== Isoamyl alcohol ==

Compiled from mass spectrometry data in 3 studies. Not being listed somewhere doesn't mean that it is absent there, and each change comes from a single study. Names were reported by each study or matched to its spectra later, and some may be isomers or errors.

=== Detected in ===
* wine (Vitis vinifera with Saccharomyces cerevisiae): 1 study
* cheese (microbial community with Bos taurus): 1 study

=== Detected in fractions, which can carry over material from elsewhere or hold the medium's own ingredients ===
* cultured cells, headspace volatiles (Klebsiella pneumoniae): 1 study

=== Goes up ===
* model smear-ripened cheese made from pasteurized cow's milk with a defined yeast and bacterial community; Debaryomyces hansenii omitted vs complete community, day 31: 2.7-fold (n=3, technical repeats)

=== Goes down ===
* model smear-ripened cheese made from pasteurized cow's milk with a defined yeast and bacterial community; ripening day 31 vs day 7, complete community: 3-fold (n=3, technical repeats)